Adipoylcarnitine

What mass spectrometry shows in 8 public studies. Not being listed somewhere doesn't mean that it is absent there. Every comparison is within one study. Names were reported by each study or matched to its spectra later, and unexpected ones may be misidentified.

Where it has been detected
- blood serum (Homo sapiens)  2 studies
- blood plasma (Homo sapiens)  2 studies
- urine (Homo sapiens)  1 study
- liver (Mus musculus)  1 study
- heart ventricle (Mus musculus)  1 study

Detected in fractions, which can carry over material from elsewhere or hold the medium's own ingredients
- urine, extracellular vesicles (Homo sapiens)  1 study

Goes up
- heart ventricle tissue of mice; high-fat diet vs chow, wild type at 4 months: 4.5x (n=10)
- heart ventricle tissue of mice; high-fat diet vs chow, wild type at 10 months: 3.3x (n=6)
- heart ventricle tissue of mice; high-fat diet vs chow, ob/ob at 2 months: 4.6x (n=10)
- heart ventricle tissue of mice; high-fat diet vs chow, ob/ob at 4 months: 2.3x (n=9)
- heart ventricle tissue of mice; high-fat diet vs chow, ob/ob at 10 months: 2.2x (n=10)
- human urine; chronic kidney disease vs healthy: 1.6x (n=9)